Lipids in pupal wings of the wild-type silkworm Bombyx mori (positive-mode LC-MS)

Wings were dissected from wild-type silkworm (Bombyx mori) pupae at the P3 stage and their lipids were profiled by reverse-phase liquid chromatography–mass spectrometry in positive ion mode. The developing pupal wing is an epithelial tissue that draws lipids from the hemolymph to build membranes and store energy as it grows.

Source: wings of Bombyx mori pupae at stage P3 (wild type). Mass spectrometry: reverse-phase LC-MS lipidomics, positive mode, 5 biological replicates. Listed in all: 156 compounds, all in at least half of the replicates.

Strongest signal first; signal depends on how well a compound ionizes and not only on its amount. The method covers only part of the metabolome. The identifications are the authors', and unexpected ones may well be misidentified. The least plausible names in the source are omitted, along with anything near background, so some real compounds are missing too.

PC 36:3; LPC 18:3; PC 36:2; PC 36:5; LPC 18:2; PC 34:3; PC 36:6; PC 36:4; PC 34:2; SM 34:1;O2; PE 36:3; TG 18:2_18:2_18:3; SM 36:1;O2; PE 36:4; PC 34:1; TG 16:1_18:2_18:3; DG 18:2_18:2; PC 36:1; LPE 18:3; TG 16:0_18:1_18:3; PE 34:3; TG 18:2_18:2_18:2; TG 18:1_18:1_18:3; LPC 18:1; TG 16:1_18:1_18:3.
LPC 16:0; LPE 18:2; DG 16:0_18:3; TG 18:1_18:1_18:2; PE 36:5; PC 38:3; PE 36:6; TG 16:0_16:0_18:3; PE 36:1; SM 34:2;O2; PC 34:0; PC 35:3; PI 36:3; DG 18:1_18:2; Cer 14:1;O2/22:0; PE 34:2; PC 38:2; SM 36:2;O2; SM 38:1;O2; TG 16:0_18:1_18:2; Cer 14:1;O2/20:0; PC 38:5; TG 16:0_18:1_18:1; PC 35:2; PC 38:6.
TG 18:0_18:0_18:3; PE 34:1; PC 34:4; PC 38:8; LPE 18:1; PC 37:3; PE 38:3; PC 32:0; TG 16:0_16:0_18:1; DG 16:0_18:1; DG 16:0_18:2; SM 33:1;O2; PC 35:1; PC 38:7; TG 16:0_16:0_18:2; TG 16:0_16:1_18:3; PC 32:1; DG 16:0_18:0; LPI 18:3; TG 18:3_18:3_20:0; PC 35:4; PE 35:3; TG 17:0_18:3_18:3; LPC 20:0; TG 16:0_18:0_18:1.
PC 37:2; LPC 16:1; TG 18:0_18:1_18:1; DG 18:0_18:1; PC 36:0; PI 36:2; SM 34:0;O2; LPE 18:0; PC 33:3; DG 18:3_20:0; DG 18:0_18:0; PE 18:1_20:5; LPE 20:0; TG 17:0_18:1_18:3; PC 35:5; TG 18:1_18:3_20:0; PC 32:3; TG 17:0_18:2_18:3; PC 38:1; PS 36:1; DG 16:0_16:0; LPS 18:3; TG 18:2_18:3_20:0; TG 14:0_16:0_18:3; PE P-18:0/18:3.
HexCer 14:1;O2/20:0; TG 18:1_18:3_20:3; PC 33:2; PI 34:3; DG 17:0_18:3; SM 36:0;O2; TG 14:0_16:0_18:1; TG 16:0_17:0_18:3; Cer 16:1;O2/22:0; LPC 17:0; PC 33:1; PC 32:2; TG 18:2_18:3_20:3; TG 16:0_16:0_16:0; PI 36:4; TG 18:0_18:3_20:0; PE 38:5; TG 17:0_18:0_18:3; PS 38:3; Cer 14:0;O2/20:0; DG 18:3_20:3; PC 40:3; LPE 16:0; PC 37:1; PC 37:5.
PE 38:6; PE 34:4; PC 33:4; PC 37:4; TG 16:0_16:0_18:0; PC 40:2; PC 35:0; SM 33:2;O2; TG 12:0_16:0_18:1; PE 38:1; TG 18:0_18:0_18:1; Cer 14:1;O2/19:0; Cer 14:0;O2/18:0; PC P-36:2; PE 35:1; PE 34:0; PE 18:3_20:5; PG 36:5; PC 34:5; MG 18:0; SM 32:0;O2; PI 18:0_20:5; LPC 20:2; DG 18:2_20:0; Coenzyme Q9.
PC 40:5; MG 16:0; Cer 16:1;O2/18:1; LPC 20:3; PC 30:2; LPE 20:1.

Phosphatidylcholines and lysophosphatidylcholines with 18:3 and 18:2 chains lead the list, matching the linolenate-rich diet of mulberry-fed silkworms. The ceramides carry 14- and 16-carbon sphingoid bases (such as Cer 14:1;O2/22:0), which are typical of insects and not of vertebrates. Triglycerides and diglycerides are also well represented, consistent with stored fat in the wing tissue.